Title: PG 18:0_18:1

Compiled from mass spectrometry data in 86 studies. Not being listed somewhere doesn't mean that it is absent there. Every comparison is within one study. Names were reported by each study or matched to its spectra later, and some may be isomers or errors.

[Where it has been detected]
- liver (Mus musculus): 3 studies
- heart (Mus musculus): 3 studies
- brain (Mus musculus): 3 studies
- cultured cells (Candida albicans): 2 studies
- CHO-K1 cells (Cricetulus griseus): 2 studies
- blood serum (Homo sapiens): 2 studies
- blood plasma (Homo sapiens): 2 studies
- HCT116 cells (Homo sapiens): 2 studies
- colon (Mus musculus): 2 studies
- gastrocnemius muscle (Mus musculus): 2 studies
- blood plasma (Mus musculus): 2 studies
- cerebral cortex (Mus musculus): 2 studies
- seed (Camellia weiningensis): 1 study
- lung (Canis lupus familiaris): 1 study
- lung (Canis lupus familiaris with Toxocara canis): 1 study
- CHO-S cells (Cricetulus griseus): 1 study
- CHO-DXB11 cells (Cricetulus griseus): 1 study
- whole adult (Drosophila melanogaster): 1 study
- HEK293 cells (Homo sapiens): 1 study
- liver (Homo sapiens): 1 study
- HCCLM3 cells (Homo sapiens): 1 study
- HEK293T cells (Homo sapiens): 1 study
- colostrum (Homo sapiens): 1 study
- colorectal tumor (Homo sapiens): 1 study
- breast cancer xenograft (Homo sapiens with Mus musculus): 1 study
- breast cancer xenograft (Homo sapiens with Mus musculus with Gallus gallus): 1 study
- LIM1215 cells (Homo sapiens): 1 study
- NCI-H460 cells (Homo sapiens): 1 study
- HEC-1-B cells (Homo sapiens): 1 study
- N/TERT-1 cells (Homo sapiens): 1 study
- Hep3B cells (Homo sapiens): 1 study
- bronchial epithelial lining fluid (Homo sapiens): 1 study
- sputum (Homo sapiens): 1 study
- Ramos cells (Homo sapiens): 1 study
- urine (Homo sapiens): 1 study
- PC-3M cells (Homo sapiens): 1 study
- lung (Homo sapiens): 1 study
- patient-derived xenograft tumor (Homo sapiens with Mus musculus): 1 study
- MCF-7 cells (Homo sapiens): 1 study
- MDA-MB-231 cells (Homo sapiens): 1 study
- glioblastoma xenograft (Homo sapiens with Mus musculus): 1 study
- OVCAR-8 cells (Homo sapiens): 1 study
- 786-O cells (Homo sapiens): 1 study
- cerebral cortex (Homo sapiens): 1 study
- Panc 10.05 cells (Homo sapiens): 1 study
- ISE6 cells (Ixodes scapularis): 1 study
- ISE6 cells (Ixodes scapularis with Anaplasma phagocytophilum): 1 study
- ISE6 cells (Ixodes scapularis with Borrelia burgdorferi): 1 study
- ISE6 cells (Ixodes scapularis with Rickettsia buchneri): 1 study
- EO771 cells (Mus musculus): 1 study
- sperm (Mus musculus): 1 study
- oral squamous cell carcinoma (Mus musculus): 1 study
- bone marrow-derived osteoclasts (Mus musculus): 1 study
- medial prefrontal cortex (Mus musculus): 1 study
- BV-2 cells (Mus musculus): 1 study
- skin wound (Mus musculus): 1 study
- skin (Mus musculus): 1 study
- inguinal white adipose tissue (Mus musculus): 1 study
- tear fluid (Mus musculus): 1 study
- C2C12 cells (Mus musculus): 1 study
- hepatocytes (Mus musculus): 1 study
- blood serum (Mus musculus): 1 study
- colorectal tumor (Mus musculus): 1 study
- lens fiber cells (Mus musculus): 1 study
- prostate (Mus musculus): 1 study
- placenta (Mus musculus): 1 study
- quadriceps muscle (Mus musculus): 1 study
- kidney (Mus musculus): 1 study
- embryonic fibroblasts (Mus musculus): 1 study
- eye (Mus musculus): 1 study
- bone marrow-derived megakaryocytes (Mus musculus): 1 study
- striatum (Mus musculus): 1 study
- hippocampus (Mus musculus): 1 study
- alveolar macrophages (Mus musculus): 1 study
- bone marrow stromal cells (Mus musculus): 1 study
- longissimus dorsi muscle (Ovis aries): 1 study
- skeletal muscle satellite cells (Ovis aries): 1 study
- cultured cells (Pseudomonas aeruginosa): 1 study
- blood serum (Rattus norvegicus): 1 study
- cultured cells (Streptococcus pneumoniae): 1 study
- backfat (Sus scrofa): 1 study
- heart (Sus scrofa): 1 study
- liver (Sus scrofa): 1 study
- blubber (Tursiops truncatus): 1 study

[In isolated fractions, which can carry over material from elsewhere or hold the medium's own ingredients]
- Huh7 cells, Golgi apparatus (Homo sapiens): 1 study

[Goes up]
- day 3 vs day 1 of megakaryocyte differentiation, in megakaryocytes differentiated in culture with thrombopoietin from bone marrow cells of C57BL/6J mice: 2.6-fold (n=3)
- day 7 vs day 1 of megakaryocyte differentiation, in megakaryocytes differentiated in culture with thrombopoietin from bone marrow cells of C57BL/6J mice: 2.5-fold (n=3)
- Darapladib vs no inhibitor, both during 5 days of RANKL-induced osteoclast differentiation, in osteoclasts differentiated with RANKL from mouse bone marrow-derived macrophages: 2.8-fold (n=5)
- pre-IBD (high-fat diet plus antibiotics) vs healthy control, in colon tissue of mice: 1.6-fold (n=6)
- Pkm2 knockout (4-hydroxytamoxifen-induced Cre-ER) vs wild type, in immortalized mouse embryonic fibroblasts (Pkm2 floxed, Cre-ER): 1.6-fold (n=4)
- Borrelia burgdorferi infection (1 h) vs uninfected, in Ixodes scapularis ISE6 embryonic cells: 2.3-fold (n=4)
- Rhein hydrogel vs vehicle, in biofilm-infected diabetic skin wound tissue of C57BL/6J mice: 1.8-fold (n=3)

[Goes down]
- Peptostreptococcus stomatis vs no bacterial intervention, in colorectal tumours of AOM/DSS-treated female C57BL/6J mice: 1.7-fold (n=3)
- Faecalibacterium prausnitzii plus Peptostreptococcus stomatis vs no bacterial intervention, in colorectal tumours of AOM/DSS-treated female C57BL/6J mice: 2.4-fold (n=3)